# SM 42:3;O2

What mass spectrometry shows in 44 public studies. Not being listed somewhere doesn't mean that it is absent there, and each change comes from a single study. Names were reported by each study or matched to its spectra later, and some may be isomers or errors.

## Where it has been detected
blood plasma (Homo sapiens)  8 studies
blood serum (Homo sapiens)  4 studies
blood serum (Mus musculus)  4 studies
heart (Mus musculus)  3 studies
liver (Mus musculus)  2 studies
mammary epithelial cells (Bos taurus)  1 study
kidney marrow (Danio rerio)  1 study
blood (Homo sapiens)  1 study
Huh7 cells (Homo sapiens)  1 study
HL-60 cells (Homo sapiens)  1 study
neuroblastoma PDX-derived organoid cells (Homo sapiens)  1 study
HCT116 cells (Homo sapiens)  1 study
urine (Homo sapiens)  1 study
N/TERT-1 cells (Homo sapiens)  1 study
breast milk (Homo sapiens)  1 study
SH-SY5Y cells (Homo sapiens)  1 study
Ramos cells (Homo sapiens)  1 study
feces (Homo sapiens)  1 study
HepG2 cells (Homo sapiens)  1 study
regulatory T cells (Homo sapiens)  1 study
OVCAR-8 cells (Homo sapiens)  1 study
786-O cells (Homo sapiens)  1 study
breast cancer cell lines (Homo sapiens)  1 study
monocyte-derived macrophages (Homo sapiens with Mycobacterium tuberculosis)  1 study
blood plasma (Mus musculus)  1 study
lens fiber cells (Mus musculus)  1 study
epididymal white adipose tissue (Mus musculus)  1 study
skeletal muscle (Mus musculus)  1 study
visceral white adipose tissue (Mus musculus)  1 study
embryonic stem cells (Mus musculus)  1 study
brown adipose tissue (Mus musculus)  1 study
alveolar macrophages (Mus musculus)  1 study
blood serum (Rattus norvegicus)  1 study
heart (Sus scrofa)  1 study

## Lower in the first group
palmitate (0.25 mM, 24 h) vs untreated, in human HepG2 hepatoma cells: 1.5-fold (n=3)
high-fat diet vs standard diet, wild type, in liver of adult male C57BL/6J mice: 1.8-fold (n=5)
high-fat diet vs standard diet, NQO1 transgenic, in liver of adult male C57BL/6J mice: 1.6-fold (n=5)